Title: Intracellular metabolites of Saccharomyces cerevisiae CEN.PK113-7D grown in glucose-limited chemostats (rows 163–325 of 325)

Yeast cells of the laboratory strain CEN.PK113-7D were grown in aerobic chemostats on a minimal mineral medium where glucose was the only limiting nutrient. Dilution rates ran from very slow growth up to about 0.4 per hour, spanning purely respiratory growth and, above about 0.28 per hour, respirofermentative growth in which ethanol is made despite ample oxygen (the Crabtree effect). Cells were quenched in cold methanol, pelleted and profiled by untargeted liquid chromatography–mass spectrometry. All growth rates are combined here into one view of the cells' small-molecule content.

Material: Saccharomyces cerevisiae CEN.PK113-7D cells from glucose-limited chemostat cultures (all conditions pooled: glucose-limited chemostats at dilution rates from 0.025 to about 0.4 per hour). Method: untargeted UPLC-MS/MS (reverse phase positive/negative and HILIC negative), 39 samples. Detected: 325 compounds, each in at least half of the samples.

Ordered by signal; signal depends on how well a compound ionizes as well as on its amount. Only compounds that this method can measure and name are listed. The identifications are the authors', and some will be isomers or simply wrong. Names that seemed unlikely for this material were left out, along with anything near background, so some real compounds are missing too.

Phenylpyruvic acid; gamma-Glu-Thr; LPC 16:0; PS 18:1_18:1; Acetylphosphate: found in 38 of 39; Quinolinic acid: found in 36 of 39; Gly-Val; Glycerol: found in 34 of 39; N-Acetylarginine: found in 36 of 39; Betaine; Pantetheine; Fructose; Orotidine; Pyridoxamine 5'-phosphate; SPB 16:0;O2 (tentative): found in 38 of 39; 2-Hydroxyglutaric acid: found in 35 of 39; Ribose 5-phosphate; S-Adenosylmethionine; Pro-Gly: found in 37 of 39; Methionine sulfoxide.
PC 16:0_16:0: found in 33 of 39; ADP: found in 37 of 39; 1-Methyladenosine: found in 35 of 39; Xanthurenic acid; Inositol 1-phosphate: found in 37 of 39; 2-Phosphoglyceric acid: found in 31 of 39; Mevalonolactone: found in 35 of 39; Pterin; LPS 18:1; Inosine; N-Acetylhistidine; 2-Aminoadipic acid; 2-Hydroxyadipic acid; Mannose; Anthranilic acid: found in 35 of 39; S-Adenosylhomocysteine; Val-Gln; LPS 16:0 (tentative); N1-Acetylspermidine; Imidazoleglycerol phosphate: found in 38 of 39.
Ribonic acid: found in 35 of 39; 3-Dehydrosphinganine; Nicotinic acid: found in 29 of 39; Gly-Leu; Hexose diphosphate: found in 38 of 39; Phenyllactic acid: found in 37 of 39; 2'-O-Methylcytidine: found in 38 of 39; LPE 16:0; Homoserine: found in 38 of 39; 3'-AMP; Dihydroorotic acid: found in 29 of 39; Lactic acid; Orotidine 5'-phosphate: found in 38 of 39; Deoxycytidine: found in 38 of 39; N-Acetylserine; Ala-Leu; Val-Gly: found in 28 of 39; N-Acetylglucosamine or N-Acetylgalactosamine; 5-Methylcytidine; LPC 18:1.
2-Oxoadipic acid: found in 37 of 39; Acetylglycine: found in 38 of 39; LPC 18:0; Cytidine; N6-Acetyllysine; Kynurenic acid: found in 38 of 39; AICAR: found in 38 of 39; Pyridoxal 5'-phosphate; Arabonic acid or Xylonic acid: found in 30 of 39; S-Lactoylglutathione: found in 38 of 39; Glutaric acid: found in 36 of 39; N-Acetylalanine: found in 37 of 39; 4-Hydroxyphenylpyruvic acid: found in 35 of 39; Leu-Gln (tentative); N-Acetylaspartic acid; PG 16:0_18:1; Cysteine-glutathione disulfide; Putrescine: found in 30 of 39; Acetyl-CoA: found in 38 of 39; Dephospho-CoA.
N-Acetylglucosamine 6-phosphate; Gly-Ile: found in 37 of 39; Val-Leu; N,N'-Diacetylchitobiose; Lys-Leu; dCMP: found in 38 of 39; 2',3'-Cyclic UMP: found in 37 of 39; Succinyladenosine: found in 35 of 39; Nicotinic acid mononucleotide: found in 30 of 39; Thiamine pyrophosphate: found in 38 of 39; Pantetheine 4'-phosphate: found in 35 of 39; PE 18:0_18:1; gamma-Glu-Ile (tentative); 2',3'-Cyclic GMP: found in 34 of 39; gamma-Glu-Leu; 3-Methyl-2-oxobutanoic acid: found in 31 of 39; 3-Hydroxyisovaleric acid: found in 33 of 39; gamma-Glu-His: found in 31 of 39; Trehalose 6-phosphate: found in 30 of 39; 3-Hydroxymyristic acid: found in 38 of 39.
Ribose: found in 38 of 39; Cytidine 2',3'-cyclic phosphate: found in 35 of 39; dAMP: found in 38 of 39; Methylmalonic acid: found in 24 of 39; 4-Hydroxyphenyllactic acid: found in 35 of 39; Leu-Gly: found in 33 of 39; N-Acetylthreonine: found in 34 of 39; gamma-Glu-Phe: found in 30 of 39; 3-Hydroxybutyric acid: found in 32 of 39; 2-Hydroxyisocaproic acid: found in 33 of 39; FMN; His-Ala: found in 30 of 39; S-Methylglutathione: found in 26 of 39; Ribulose or Xylulose: found in 35 of 39; Adenosine 2',3'-cyclic phosphate: found in 38 of 39; HMG-CoA: found in 30 of 39; 2'-O-Methylguanosine: found in 38 of 39; 3'-UMP: found in 31 of 39; dGMP: found in 35 of 39; 6-Phosphogluconic acid: found in 35 of 39.
N-Acetylmethionine: found in 36 of 39; dTMP: found in 36 of 39; N-Acetylmethionine sulfoxide: found in 30 of 39; Thymidine: found in 38 of 39; FAD; Ile-Gly: found in 33 of 39; Ribitol: found in 31 of 39; Deoxyguanosine; Phe-Gly: found in 30 of 39; 2-Hydroxybutyric acid or 2-Hydroxyisobutyric acid: found in 29 of 39; 6-Oxopiperidine-2-carboxylic acid: found in 35 of 39; 3-Methyl-2-oxovaleric acid: found in 26 of 39; N-Acetylglucosamine 1-phosphate: found in 37 of 39; Uracil: found in 25 of 39; Nicotinic acid adenine dinucleotide: found in 37 of 39; 4-Hydroxyphenylacetic acid: found in 22 of 39; 2'-O-Methyluridine: found in 37 of 39; 2-Hydroxy-3-methylpentanoic acid: found in 31 of 39; Adenylosuccinic acid: found in 29 of 39; Imidazoleacetic acid: found in 20 of 39.
gamma-Glu-Met: found in 25 of 39; Tyrosol: found in 36 of 39; gamma-Glu-Lys: found in 25 of 39; N-Acetylvaline: found in 29 of 39; N-Acetylasparagine: found in 24 of 39; Xanthosine: found in 35 of 39; DG 14:0_18:1 or DG 16:0_16:1 (tentative): found in 28 of 39; N-Acetyltyrosine: found in 34 of 39; 3'-GMP: found in 23 of 39; N-Acetylphenylalanine: found in 35 of 39; Propionyl-CoA: found in 25 of 39; ADP-ribose: found in 37 of 39; Thr-Phe: found in 38 of 39; Trp-Gly: found in 26 of 39; Arabitol or Xylitol: found in 26 of 39; N-Acetylisoleucine: found in 33 of 39; Cytosine: found in 24 of 39; Adenosine 2'-phosphate: found in 33 of 39; N-Formylmethionine: found in 28 of 39; LPE 18:0: found in 33 of 39.
Deoxyuridine: found in 32 of 39; Gln-Leu: found in 22 of 39; Xanthine: found in 22 of 39.